**Metabolite changes between expansion and maturation in Dioscorea polystachya bulbils, positive-mode LC-MS**

Yam bulbils finish enlarging and then mature into dormant propagules that can give rise to new plants. Field-grown Tiegun yam bulbils at maturation (about 175–180 days after planting) were compared with expanding bulbils (115 days) by untargeted reversed-phase LC-MS in positive ion mode.

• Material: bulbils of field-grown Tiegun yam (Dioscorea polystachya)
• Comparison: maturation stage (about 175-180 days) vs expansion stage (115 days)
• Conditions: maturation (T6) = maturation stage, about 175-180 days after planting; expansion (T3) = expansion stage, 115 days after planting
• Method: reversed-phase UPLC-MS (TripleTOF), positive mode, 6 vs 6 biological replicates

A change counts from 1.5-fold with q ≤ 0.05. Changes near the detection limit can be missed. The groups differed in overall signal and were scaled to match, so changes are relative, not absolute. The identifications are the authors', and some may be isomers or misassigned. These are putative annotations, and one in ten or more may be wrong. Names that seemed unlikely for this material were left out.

Of 88 compounds tested, 12 were higher and 16 lower in “maturation (T6)” than in “expansion (T3)”.

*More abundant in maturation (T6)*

| Molecule | Factor |
| --- | --- |
| Catechin | 8.3x |
| LPE 18:3 | 3.5x |
| Phenylalanine | 3x |
| Trp-Thr | 3x |
| Trp-Glu | 2.8x |
| AMP | 2.3x |
| Isoleucine | 1.9x |
| Batatasin I | 1.9x |
| Pipecolic acid | 1.9x |
| LPE 16:0 | 1.8x |
| Glu-Glu | 1.7x |
| Leu-Gly | 1.6x |

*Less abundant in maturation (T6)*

| Compound | Factor |
| --- | --- |
| Pyroglutamic acid | 8.4x |
| Dioscin | 5.8x |
| Glutamine | 4.2x |
| Deoxyadenosine | 4x |
| Tyramine | 3.7x |
| Guanine | 2.6x |
| 12-OPDA | 2.4x |
| Val-Glu | 2x |
| Thr-Phe | 1.9x |
| Pheophorbide A | 1.8x |
| 9-HOTrE | 1.8x |
| Glu-Leu | 1.8x |
| Val-Val | 1.8x |
| LPC 18:1 | 1.7x |
| 5'-Methylthioadenosine | 1.7x |
| Ferulic acid | 1.6x |

Catechin rises 8.3x at maturation, together with smaller increases in phenylalanine, isoleucine and LPE 18:3. Pyroglutamic acid, dioscin and glutamine fall 4- to 8-fold, and the jasmonate precursor 12-OPDA is also lower.